# Kidney metabolites in male C57BL/6 mice 21 days after unilateral renal ischemia-reperfusion versus sham surgery (LC-MS, negative mode)

Mice had the right renal pedicle clamped for 45 minutes and then released, a model of acute kidney injury that progresses toward chronic kidney disease with fibrosis. Controls received sham surgery. From day 3 the injured mice received daily vehicle injections, and kidneys were collected 21 days after surgery for untargeted metabolite profiling.

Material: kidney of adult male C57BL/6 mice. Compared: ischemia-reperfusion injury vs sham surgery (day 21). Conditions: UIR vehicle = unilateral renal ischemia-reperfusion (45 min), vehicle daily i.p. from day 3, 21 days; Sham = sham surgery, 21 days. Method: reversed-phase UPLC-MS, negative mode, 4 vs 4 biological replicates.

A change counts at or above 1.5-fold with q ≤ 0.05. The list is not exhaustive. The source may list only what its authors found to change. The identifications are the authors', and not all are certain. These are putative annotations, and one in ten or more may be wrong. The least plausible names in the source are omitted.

Of 29 compounds tested, 2 were higher and none lower in “UIR vehicle” than in “Sham”.

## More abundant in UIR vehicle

| Compound | Factor |
| --- | --- |
| Uric acid | 6-fold |
| Phosphoethanolamine | 4.7-fold |

Uric acid, the end product of purine breakdown, and phosphoethanolamine, an intermediate in phospholipid head-group metabolism, are both higher in the injured kidneys. By three weeks the injured kidney is fibrotic and contains infiltrating immune cells, so some differences may reflect changed cell composition rather than altered metabolism within the original cells.